4'-Phosphopantothenic acid

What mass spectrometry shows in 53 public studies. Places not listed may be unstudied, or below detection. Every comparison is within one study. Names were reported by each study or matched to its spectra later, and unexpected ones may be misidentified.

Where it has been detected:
  liver (Mus musculus)  11 studies
  head (Drosophila melanogaster)  2 studies
  abdomen (Apis mellifera)  1 study
  leaf (Avena sativa)  1 study
  liver (Bos taurus)  1 study
  milk (Bos taurus)  1 study
  visceral mass (Corbicula fluminea)  1 study
  CHO cells (Cricetulus griseus)  1 study
  epidermis (Epinephelus fuscoguttatus x Epinephelus lanceolatus)  1 study
  hepatopancreas (Eriocheir sinensis)  1 study
  cecum (Gallus gallus)  1 study
  subcutaneous adipose tissue (Gallus gallus domesticus)  1 study
  liver (Homo sapiens)  1 study
  T47D cells (Homo sapiens)  1 study
  HK-2 cells (Homo sapiens)  1 study
  HEK293 cells (Homo sapiens)  1 study
  AGS cells (Homo sapiens)  1 study
  SK-OV-3 cells (Homo sapiens)  1 study
  glioma cells (Homo sapiens)  1 study
  SCC13 cells (Homo sapiens)  1 study
  H9 embryonic stem cells (Homo sapiens)  1 study
  ascending aorta (Homo sapiens)  1 study
  cultured cells (Komagataella phaffii)  1 study
  tumor-associated macrophages (Mus musculus)  1 study
  heart left ventricle (Mus musculus)  1 study
  brain (Mus musculus)  1 study
  gut contents (Mus musculus)  1 study
  kidney (Mus musculus)  1 study
  NIH-3T3 cells (Mus musculus)  1 study
  feces (Mus musculus)  1 study
  hemolymph (Plagiodera versicolora)  1 study
  esophagus (Rattus norvegicus)  1 study
  liver (Rattus norvegicus)  1 study
  trigeminal nucleus caudalis (Rattus norvegicus)  1 study
  liver (Silurus meridionalis)  1 study
  Sertoli cells (Sus scrofa)  1 study
  cervix (Sus scrofa)  1 study
  ileum (Sus scrofa)  1 study
  mycelium (Verticillium dahliae)  1 study

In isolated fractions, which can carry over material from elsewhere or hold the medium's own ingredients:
  cultured cells, culture medium (Enterococcus faecium)  1 study
  cultured cells, outer membrane vesicles (Escherichia coli)  1 study
  cultured cells, outer membrane vesicles (Lactococcus lactis)  1 study

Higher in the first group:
  high-fat diet vs control diet (17 weeks), Klb floxed mice, in liver of mice: 28× (n=6)
  high-fat diet vs control diet, in liver of mice: 3.7× (n=3)

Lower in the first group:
  myocardial ischemia-reperfusion (infarct border zone) vs sham, in left ventricular myocardium of male C57BL/6J mice: 6.1× (n=8)
  IDGF knockout vs wild type, fourth instar, in hemolymph of Bombyx mori larvae of strain N4: 4.2× (n=6)
  IDGF knockout vs wild type, fifth instar, in hemolymph of Bombyx mori larvae of strain N4: 6× (n=6)